## CDP-ethanolamine

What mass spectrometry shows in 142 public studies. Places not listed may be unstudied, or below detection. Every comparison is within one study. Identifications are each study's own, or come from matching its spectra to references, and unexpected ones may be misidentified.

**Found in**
  liver (Mus musculus) [17 studies]
  blood (Homo sapiens) [6 studies]
  head (Drosophila melanogaster) [4 studies]
  brain (Mus musculus) [4 studies]
  heart (Mus musculus) [4 studies]
  cerebral cortex (Mus musculus) [3 studies]
  gastrocnemius muscle (Mus musculus) [3 studies]
  bone marrow-derived macrophages (Mus musculus) [3 studies]
  cultured cells (Schizosaccharomyces pombe) [3 studies]
  liver (Eleutheronema tetradactylum) [2 studies]
  HEK293 cells (Homo sapiens) [2 studies]
  blood plasma (Homo sapiens) [2 studies]
  red blood cells (Homo sapiens) [2 studies]
  bone marrow-derived dendritic cells (Mus musculus) [2 studies]
  lung (Mus musculus) [2 studies]
  tumor-associated macrophages (Mus musculus) [2 studies]
  hippocampus (Mus musculus) [2 studies]
  quadriceps muscle (Mus musculus) [2 studies]
  salivary gland (Aedes aegypti) [1 study]
  whole body (Anopheles coluzzii with Plasmodium falciparum) [1 study]
  liver (Aquarana catesbeiana) [1 study]
  jejunum (Bos grunniens) [1 study]
  jejunum (Bos grunniens with Escherichia coli) [1 study]
  jejunum (Bos grunniens with Escherichia coli with Pediococcus pentosaceus) [1 study]
  milk (Bos taurus) [1 study]
  milk (Bubalus bubalis) [1 study]
  milk (Camelus bactrianus) [1 study]
  milk (Capra hircus) [1 study]
  cultured cells (Chlorella) [1 study]
  CHO cells (Cricetulus griseus) [1 study]
  intestinal contents (Cyprinus carpio) [1 study]
  larva (Danio rerio) [1 study]
  whole body (Drosophila melanogaster) [1 study]
  muscle (Drosophila melanogaster) [1 study]
  brain (Eleutheronema tetradactylum) [1 study]
  intestine (Eleutheronema tetradactylum) [1 study]
  epidermis (Epinephelus fuscoguttatus x Epinephelus lanceolatus) [1 study]
  milk (Equus asinus) [1 study]
  lung (Gallus gallus) [1 study]
  lung (Gallus gallus with Avian orthoavulavirus 1) [1 study]
  mycelium (Glomerella cingulata) [1 study]
  SiHa cells (Homo sapiens) [1 study]
  liver (Homo sapiens) [1 study]
  HONE-1 cells (Homo sapiens) [1 study]
  HL-60 cells (Homo sapiens) [1 study]
  T47D cells (Homo sapiens) [1 study]
  HCCLM3 cells (Homo sapiens) [1 study]
  myometrium (Homo sapiens) [1 study]
  colorectal tumor (Homo sapiens) [1 study]
  HepG2 cells (Homo sapiens) [1 study]
  vaginal secretion (Homo sapiens) [1 study]
  Huh7 cells (Homo sapiens) [1 study]
  H1792 cells (Homo sapiens) [1 study]
  HK-2 cells (Homo sapiens) [1 study]
  U2OS cells (Homo sapiens) [1 study]
  A549 cells (Homo sapiens) [1 study]
  diabetic foot ulcer (Homo sapiens with Staphylococcus aureus) [1 study]
  AGS cells (Homo sapiens) [1 study]
  RPTEC/TERT1 cells (Homo sapiens) [1 study]
  left atrial appendage (Homo sapiens) [1 study]
  monocytes (Homo sapiens) [1 study]
  glioma cells (Homo sapiens) [1 study]
  breast (Homo sapiens) [1 study]
  Ramos cells (Homo sapiens) [1 study]
  saliva (Homo sapiens) [1 study]
  breast milk (Homo sapiens) [1 study]
  PC-3M cells (Homo sapiens) [1 study]
  skin (Homo sapiens) [1 study]
  HEK293T cells (Homo sapiens) [1 study]
  patient-derived xenograft tumor (Homo sapiens with Mus musculus) [1 study]
  breast tumor (Homo sapiens) [1 study]
  leukocytes (Homo sapiens) [1 study]
  SCC13 cells (Homo sapiens) [1 study]
  MCF-7 cells (Homo sapiens) [1 study]
  MDA-MB-231 cells (Homo sapiens) [1 study]
  glioblastoma xenograft (Homo sapiens with Mus musculus) [1 study]
  regulatory T cells (Homo sapiens) [1 study]
  ascending aorta (Homo sapiens) [1 study]
  pancreas (Homo sapiens) [1 study]
  Panc 10.05 cells (Homo sapiens) [1 study]
  ISE6 cells (Ixodes scapularis) [1 study]
  ISE6 cells (Ixodes scapularis with Anaplasma phagocytophilum) [1 study]
  ISE6 cells (Ixodes scapularis with Borrelia burgdorferi) [1 study]
  ISE6 cells (Ixodes scapularis with Rickettsia buchneri) [1 study]
  cultured cells (Komagataella phaffii) [1 study]
  anterior insular cortex (Macaca fascicularis) [1 study]
  parietal cortex (Macaca fascicularis) [1 study]
  primary visual cortex (Macaca fascicularis) [1 study]
  colon (Macaca fascicularis) [1 study]
  heart left ventricle (Mus musculus) [1 study]
  BV-2 cells (Mus musculus) [1 study]
  4T1 tumor (Mus musculus) [1 study]
  colon (Mus musculus) [1 study]
  MSIE cells (Mus musculus) [1 study]
  liver tumor (Mus musculus) [1 study]
  proximal tubular epithelial cells (Mus musculus) [1 study]
  stomach (Mus musculus) [1 study]
  NIH-3T3 cells (Mus musculus) [1 study]
  lens (Mus musculus) [1 study]
  lens fiber cells (Mus musculus) [1 study]
  epididymal white adipose tissue (Mus musculus) [1 study]
  skeletal muscle (Mus musculus) [1 study]
  visceral white adipose tissue (Mus musculus) [1 study]
  prostate (Mus musculus) [1 study]
  placenta (Mus musculus) [1 study]
  embryonic fibroblasts (Mus musculus) [1 study]
  macrophages (Mus musculus) [1 study]
  striatum (Mus musculus) [1 study]
  longissimus dorsi muscle (Ovis aries) [1 study]
  milk (Ovis aries) [1 study]
  gill (Penaeus vannamei) [1 study]
  mycelium (Penicillium italicum) [1 study]
  brain (Rattus norvegicus) [1 study]
  liver (Rattus norvegicus) [1 study]
  colon (Rattus norvegicus) [1 study]
  kidney (Rattus norvegicus) [1 study]
  left ventricle (Rattus norvegicus) [1 study]
  INS-1 cells (Rattus norvegicus) [1 study]
  CTX TNA2 cells (Rattus norvegicus) [1 study]
  NRK-49F cells (Rattus norvegicus) [1 study]
  cultured cells (Saccharomyces cerevisiae) [1 study]
  liver (Silurus meridionalis) [1 study]
  heart (Sus scrofa) [1 study]
  milk (Sus scrofa) [1 study]
  immature Sertoli cells (Sus scrofa) [1 study]
  bloodstream form (Trypanosoma brucei) [1 study]
  cultured cells (Yarrowia lipolytica) [1 study]

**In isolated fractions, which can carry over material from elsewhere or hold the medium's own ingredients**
  cell suspension culture, soluble fraction (Arabidopsis thaliana) [1 study]
  red blood cells, erythrocytes (Homo sapiens) [1 study]

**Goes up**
  tumour vs adjacent normal tissue, patients over 65, in breast tissue from women with hormone receptor-positive invasive breast cancer: 4.9× (n=9)
  0% glucose (fasting) vs 2% glucose, in Schizosaccharomyces pombe 972 h- cells grown in EMM2 minimal medium: 19× (n=3)
  0.2% glucose vs 2% glucose, in Schizosaccharomyces pombe 972 h- cells grown in EMM2 minimal medium: 1.9× (n=3)
  RIOK1 knockout vs control, in human HCCLM3 hepatocellular carcinoma cells: 2.8× (n=5)
  ERRα knockout vs wild type, in hearts of 15-week-old male FVB mice: 1.5× (n=8)
  3-bromopyruvate (2 h) vs water vehicle, in human Hep-G2 hepatoblastoma cells: 9.3× (n=4)
  phenanthrene-9,10-dione (2 h) vs DMSO vehicle, in human Hep-G2 hepatoblastoma cells: 8.2× (n=4)
  FCCP (2 h) vs DMSO vehicle, in human Hep-G2 hepatoblastoma cells: 8.6× (n=4)
  antimycin A (2 h) vs DMSO vehicle, in human Hep-G2 hepatoblastoma cells: 30× (n=4)
  postnatal day 3 vs embryonic day 18, in lenses of wild-type C57BL/6J mice: 1.9× (n=4)
  2 mM butyrate (2 days) vs untreated, in immortalized mouse small intestinal epithelial (MSIE) cells: 6× (n=4)
  KMT9α siRNA knockdown vs control siRNA (72 h), in human PC-3M prostate cancer cells: 2.2× (n=6)
  clenbuterol (5 days) vs regular water, both overnight fasted, in quadriceps muscle of adult male C57BL/6NTac mice: 1.6× (n=7)
  oligomycin (1 µM overnight) vs untreated, wild type, in human Ramos Burkitt lymphoma cells: 2.7× (n=4)
  acute wound edge day 7 vs unwounded skin, in skin biopsies from the lower leg of older human adults: 2× (n=13)
  chronic venous ulcer edge vs unwounded skin, in skin biopsies from the lower leg of older human adults: 2.3× (n=9)

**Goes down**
  middle cerebral artery occlusion stroke vs sham surgery, in brain of rats: 4.1× (n=6)
  0.03% glucose vs 2% glucose, in Schizosaccharomyces pombe 972 h- cells grown in EMM2 minimal medium: 1.5× (n=3)
  30 min nitrogen starvation vs before starvation, in wild-type Schizosaccharomyces pombe 972 h- cells grown in EMM2 medium: 2.1× (n=3)
  Pkm2 knockout (4-hydroxytamoxifen-induced Cre-ER) vs wild type, in immortalized mouse embryonic fibroblasts (Pkm2 floxed, Cre-ER): 6.1× (n=4)
  myocardial ischemia-reperfusion (infarct border zone) vs sham, in left ventricular myocardium of male C57BL/6J mice: 1.8× (n=8)
  heart failure after myocardial infarction vs sham, in left ventricle of male Sprague-Dawley rats: 1.7× (n=6)
  Lactobacillus crispatus transwell co-culture (48 h) vs no bacteria, in human SiHa cervical cancer cells: 1.8× (n=8)

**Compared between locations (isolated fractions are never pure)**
  anterior insular cortex vs parietal cortex, in cerebral cortex of adult crab-eating macaques: 1.6× higher (n=5)
  red blood cells vs plasma, after 10 h fasting, in Homo sapiens: 2.5× lower (n=4)